Dissolved metabolites in seawater after 8-hour incubation with the stony coral Siderastrea siderea (targeted LC-MS/MS, negative mode)

Siderastrea siderea, the massive starlet coral, is a common Caribbean stony coral. In this experiment, colonies were held individually for 8 h in lit tanks of 0.2 µm-filtered offshore seawater. The water was then refiltered, and its dissolved metabolites were concentrated by PPL solid-phase extraction and quantified against standards. The measured pool mixes coral exudates with the seawater's dissolved background.

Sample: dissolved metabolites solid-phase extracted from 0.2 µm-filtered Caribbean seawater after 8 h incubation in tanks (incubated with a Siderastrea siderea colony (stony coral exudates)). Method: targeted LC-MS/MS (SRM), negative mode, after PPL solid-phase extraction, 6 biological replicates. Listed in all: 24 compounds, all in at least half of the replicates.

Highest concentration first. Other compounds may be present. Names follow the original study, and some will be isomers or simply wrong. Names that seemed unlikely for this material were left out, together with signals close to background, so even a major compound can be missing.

molecule,found_in
3-Methyl-2-oxobutanoic acid,6/6
Glucose 6-phosphate,6/6
"2,3-Dihydroxypropane-1-sulfonic acid",4/6
2-Oxoglutaric acid,6/6
Ketoleucine,3/6
Malic acid,6/6
Succinic acid,6/6
3-Methyl-2-oxovaleric acid,3/6
"Fructose 1,6-bisphosphate",3/6
4-Hydroxybenzoic acid,6/6
Deoxyuridine,5/6
Thymidine,5/6
Citric acid,3/6
Syringic acid,4/6
Glycerol 3-phosphate,5/6
Glucosamine 6-phosphate,5/6
6-Phosphogluconic acid,3/6
Glutamic acid,3/6
Pantothenic acid,6/6
3-Mercaptopropionic acid,5/6
"2,3-Dihydroxybenzoic acid",6/6
Isethionic acid,4/6
Xanthosine,3/6
Inosine,4/6

All three branched-chain keto acids are quantified: 3-methyl-2-oxobutanoate, ketoleucine and 3-methyl-2-oxovalerate. These are the transamination products of valine, leucine and isoleucine. Fructose 1,6-bisphosphate and several other sugar-phosphate intermediates also appear, next to the TCA-cycle acids.